== Metabolite profiles across tissues and seed stages of soybean Suinong14 and two substitution lines ==

Leaves, roots and stems at 85 days, and seeds at early maturity (70 days), mid maturity (85 days), late maturity (100 days) and dry seed (115 days), were sampled from the soybean cultivar Suinong14 and from two chromosome segment substitution lines in its background that carry wild soybean segments: one high in seed protein and low in oil, the other low in protein and high in oil. All samples were profiled by untargeted reverse-phase LC-MS in positive mode.

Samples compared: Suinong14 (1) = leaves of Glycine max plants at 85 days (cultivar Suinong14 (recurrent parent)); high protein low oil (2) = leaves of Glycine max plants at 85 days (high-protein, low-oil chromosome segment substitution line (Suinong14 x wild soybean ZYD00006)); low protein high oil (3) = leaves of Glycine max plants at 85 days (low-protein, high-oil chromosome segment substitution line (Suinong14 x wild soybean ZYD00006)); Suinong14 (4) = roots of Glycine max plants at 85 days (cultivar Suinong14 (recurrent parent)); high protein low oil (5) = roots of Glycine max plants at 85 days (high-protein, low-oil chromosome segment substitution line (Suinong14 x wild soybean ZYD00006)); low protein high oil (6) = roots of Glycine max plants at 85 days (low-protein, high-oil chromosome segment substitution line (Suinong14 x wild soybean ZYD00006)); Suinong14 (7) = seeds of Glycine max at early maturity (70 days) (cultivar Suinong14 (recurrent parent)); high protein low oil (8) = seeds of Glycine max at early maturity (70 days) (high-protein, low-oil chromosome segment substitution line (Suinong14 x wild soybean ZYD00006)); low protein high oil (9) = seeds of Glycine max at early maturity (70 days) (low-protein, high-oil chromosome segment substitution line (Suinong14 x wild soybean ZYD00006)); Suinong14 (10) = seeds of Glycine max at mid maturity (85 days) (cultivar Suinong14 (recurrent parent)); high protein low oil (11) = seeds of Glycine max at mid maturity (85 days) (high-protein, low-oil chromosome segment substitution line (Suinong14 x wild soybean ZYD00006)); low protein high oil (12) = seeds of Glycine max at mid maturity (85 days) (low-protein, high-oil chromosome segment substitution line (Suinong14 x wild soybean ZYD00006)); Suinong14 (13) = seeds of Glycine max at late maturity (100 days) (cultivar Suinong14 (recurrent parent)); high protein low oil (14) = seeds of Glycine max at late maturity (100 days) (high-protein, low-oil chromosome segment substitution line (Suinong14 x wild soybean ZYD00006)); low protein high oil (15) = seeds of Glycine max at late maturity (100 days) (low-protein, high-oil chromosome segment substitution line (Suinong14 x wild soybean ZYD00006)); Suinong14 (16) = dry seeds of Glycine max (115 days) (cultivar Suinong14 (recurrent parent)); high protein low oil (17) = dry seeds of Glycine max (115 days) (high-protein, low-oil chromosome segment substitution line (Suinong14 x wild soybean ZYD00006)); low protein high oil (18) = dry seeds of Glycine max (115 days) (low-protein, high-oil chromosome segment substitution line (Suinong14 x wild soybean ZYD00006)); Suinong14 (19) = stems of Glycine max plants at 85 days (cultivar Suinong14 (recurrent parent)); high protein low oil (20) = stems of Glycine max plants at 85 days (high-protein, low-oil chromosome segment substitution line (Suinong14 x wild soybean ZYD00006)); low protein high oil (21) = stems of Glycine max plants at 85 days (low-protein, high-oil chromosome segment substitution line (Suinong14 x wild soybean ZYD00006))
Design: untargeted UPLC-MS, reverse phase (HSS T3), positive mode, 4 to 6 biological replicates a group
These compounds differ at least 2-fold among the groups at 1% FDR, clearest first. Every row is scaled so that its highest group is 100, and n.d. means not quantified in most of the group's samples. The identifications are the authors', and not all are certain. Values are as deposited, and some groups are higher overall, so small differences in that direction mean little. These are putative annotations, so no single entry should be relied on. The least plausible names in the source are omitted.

compound	Suinong14 (1)	high protein low oil (2)	low protein high oil (3)	Suinong14 (4)	high protein low oil (5)	low protein high oil (6)	Suinong14 (7)	high protein low oil (8)	low protein high oil (9)	Suinong14 (10)	high protein low oil (11)	low protein high oil (12)	Suinong14 (13)	high protein low oil (14)	low protein high oil (15)	Suinong14 (16)	high protein low oil (17)	low protein high oil (18)	Suinong14 (19)	high protein low oil (20)	low protein high oil (21)
Ile-Phe	53	37	48	74	54	73	2	3	3	<1	<1	<1	<1	2	<1	<1	<1	<1	86	100	71
Ile-Leu	61	45	46	85	82	98	11	13	9	5	3	<1	4	5	1	<1	<1	<1	91	100	91
Asparagine	<1	<1	<1	4	<1	<1	48	56	36	35	64	33	4	3	2	<1	2	<1	50	42	100
Riboflavin	15	11	12	50	100	13	4	4	4	5	3	4	3	<1	2	<1	<1	<1	6	5	5
Hypoxanthine	<1	2	1	47	19	100	<1	<1	<1	<1	<1	<1	2	4	3	2	1	2	1	<1	2
Naringenin	29	3	4	13	13	21	<1	<1	<1	<1	<1	<1	21	27	32	100	62	78	<1	<1	2
Dehydrosoyasaponin I	<1	<1	<1	<1	<1	<1	<1	<1	<1	<1	<1	<1	8	9	14	100	92	99	<1	<1	<1
Leu-Ile	49	38	38	55	30	100	9	9	6	2	2	<1	3	2	<1	<1	<1	<1	38	44	48
Ornithine	<1	<1	<1	2	2	8	100	100	50	23	35	21	<1	<1	<1	<1	<1	<1	<1	<1	1
Astragalin	100	36	64	<1	<1	2	4	2	2	7	5	3	5	4	2	8	5	12	26	7	22
Lys-Asp	11	11	8	12	4	46	100	93	81	35	46	45	10	22	6	<1	<1	<1	3	4	15
Ile-Ile	35	25	25	53	24	100	8	8	5	3	2	<1	5	6	2	<1	<1	<1	41	44	47
LPE 18:2	<1	<1	<1	<1	5	16	15	11	9	3	8	3	23	34	11	100	100	86	<1	<1	<1
Abscisic acid	2	3	2	<1	<1	<1	95	100	64	82	60	61	15	12	18	<1	<1	<1	<1	<1	2
Leu-Lys	46	46	43	66	100	37	15	15	10	4	3	<1	5	7	2	2	2	<1	43	49	54
LPC 18:3	<1	<1	<1	1	5	4	3	3	5	2	3	3	17	17	8	100	91	71	<1	1	2
Lys-Glu	18	15	14	24	32	35	100	68	66	43	54	39	33	42	26	<1	<1	1	11	15	19
Ile-Arg	74	59	66	47	42	59	8	12	7	1	1	<1	3	6	<1	4	7	6	85	100	99
1-Methyladenosine	32	23	23	15	56	29	100	87	76	50	51	53	27	31	21	2	1	<1	27	14	19
Daidzein	<1	<1	<1	15	12	54	1	<1	<1	4	3	4	5	8	13	100	47	53	9	7	8
Aconitic acid	16	17	15	<1	<1	<1	39	41	24	44	35	29	70	100	80	10	12	11	3	3	4
GMP	<1	7	4	100	30	58	15	13	10	11	5	16	13	5	9	<1	<1	<1	5	4	6
Glycerophosphocholine	<1	<1	<1	2	3	8	1	1	1	<1	<1	<1	<1	3	<1	59	100	59	<1	<1	<1
Ser-Lys	22	27	21	10	10	17	100	93	78	33	42	28	17	13	8	<1	1	<1	28	20	33
Xanthosine	<1	<1	<1	1	2	3	<1	<1	<1	1	1	1	1	14	4	86	100	88	2	1	2
Glu-Phe	58	43	50	56	50	100	6	7	3	<1	<1	<1	3	2	1	4	5	7	62	51	84
LPC 18:2	<1	1	2	2	5	4	2	1	2	2	2	1	11	11	6	98	92	100	1	1	<1
Ser-Phe	21	22	20	40	100	16	9	9	8	5	4	2	3	3	2	<1	<1	<1	20	15	24
1-(Malonylamino)cyclopropanecarboxylic acid	1	<1	<1	3	2	24	3	3	2	4	3	2	6	5	6	100	91	60	7	2	5
NAD+	<1	<1	<1	<1	<1	<1	<1	<1	<1	<1	<1	<1	2	<1	3	100	98	93	<1	<1	<1
Ala-Ile	15	15	15	59	100	40	7	11	8	3	3	2	2	2	1	<1	<1	<1	13	7	15
His-Leu	14	15	15	8	7	11	100	99	72	31	33	12	23	25	11	<1	1	2	34	37	41
Pro-Ile	1	1	1	13	10	11	3	3	4	5	5	6	16	22	24	61	57	100	19	15	25
His-Val	14	12	13	20	14	26	99	100	68	40	54	21	76	73	31	1	1	1	42	50	69
Ala-Val	100	82	86	53	55	77	17	20	16	9	8	5	9	12	9	1	4	5	58	45	71
Ile-Gln	93	93	85	42	37	81	27	32	19	12	9	3	16	18	6	1	3	3	95	100	100
Gln-Lys	3	12	6	22	41	23	100	87	72	22	30	16	12	21	4	1	2	1	17	15	21
Lysine	11	12	10	7	11	7	100	97	77	49	65	65	31	23	21	1	3	2	21	18	20
7-Methylguanine	63	60	53	21	19	33	100	89	80	69	66	67	22	21	17	2	3	2	52	50	55
Thr-Leu	100	86	77	19	17	28	48	49	30	13	14	4	7	8	4	2	3	3	54	46	57
Thr-Phe	74	71	60	38	30	57	34	33	19	9	7	2	7	8	3	4	4	3	88	88	100
Lys-Leu	41	38	38	13	21	14	100	82	77	26	26	13	21	16	11	3	2	3	22	24	28
Jasmonic acid	61	74	63	10	11	18	74	88	67	60	65	42	55	32	42	3	4	3	74	55	100
N2-Acetylornithine	4	3	3	5	5	5	14	15	17	26	25	31	28	29	16	54	100	52	7	6	15
Glu-Leu	53	37	43	61	100	62	16	22	12	6	6	4	5	6	3	3	3	4	44	38	56
CMP	33	57	45	74	31	64	88	80	59	33	34	40	17	13	13	3	3	3	89	69	100
Glutamic acid	4	6	5	38	79	43	18	16	13	11	12	12	9	8	11	99	84	100	4	4	3
Gly-Thr	55	58	49	100	80	97	48	46	36	19	21	10	23	38	17	3	4	3	50	51	71
Gln-Ile	20	20	19	63	94	71	100	93	55	33	39	21	53	50	26	3	5	5	54	64	52
Guanine	33	77	49	48	46	87	85	100	65	39	46	40	31	40	28	5	3	5	31	12	34
Ser-Leu	44	43	37	46	42	34	100	90	91	53	50	22	55	33	25	4	4	5	35	27	46
Gln-Leu	32	38	30	31	48	30	100	81	65	41	40	29	68	51	30	4	5	5	63	65	60
Proline	22	21	18	24	18	35	100	99	81	60	70	70	53	46	39	4	10	10	36	39	61
Soyasaponin III	28	23	28	43	29	41	64	62	72	75	100	61	44	73	42	5	6	7	20	14	20
Lys-Phe	67	49	50	19	25	28	100	71	79	24	18	7	18	9	7	9	5	7	54	55	62
Threonine	19	19	16	37	26	51	100	91	85	60	79	64	52	67	39	5	7	6	45	47	49
Ala-Tyr	40	31	38	36	100	43	27	37	26	12	14	11	12	13	6	9	19	18	40	20	46
N-Acetylglutamic acid	82	49	45	59	100	13	10	10	10	20	14	18	26	11	24	8	7	6	11	14	12
Alanine	22	24	23	25	14	31	53	63	50	66	65	100	21	24	14	7	8	9	16	17	17
Pantothenic acid	14	13	12	12	7	12	11	15	19	31	41	37	47	99	55	76	100	98	18	11	34
Thymidine	25	100	53	39	25	41	14	13	14	11	14	12	6	9	6	4	6	5	21	8	24
2-Aminoadipic acid	9	9	8	45	29	25	53	44	51	92	81	100	23	15	15	10	12	15	21	20	19
5'-Methylthioadenosine	60	72	59	22	29	72	8	7	19	23	17	24	21	15	15	100	51	36	24	16	14
Soyasaponin I	46	41	39	65	71	67	72	61	90	100	84	99	77	61	67	11	12	13	56	43	67
Valine	13	13	13	22	14	65	95	82	100	56	62	64	43	45	31	23	32	26	18	18	23
Ala-Ala	41	35	36	94	100	81	13	14	14	23	22	30	22	26	17	14	19	23	32	26	41
Pyridoxal	63	51	54	57	100	51	41	38	39	61	51	42	61	52	50	15	16	17	62	52	71
Nicotinamide	46	36	54	43	39	35	53	54	59	47	49	56	43	37	42	67	100	85	46	31	37

Abscisic acid peaks in early-maturity seeds, while daidzein, dehydrosoyasaponin I, lysophosphatidylcholines and NAD+ peak in dry seeds. Hypoxanthine and riboflavin are highest in roots, and the flavonol glycoside astragalin is highest in leaves. Differences among tissues and stages generally exceed those among the three genotypes within a tissue, although some metabolites, such as riboflavin and hypoxanthine in roots, vary several-fold between genotypes.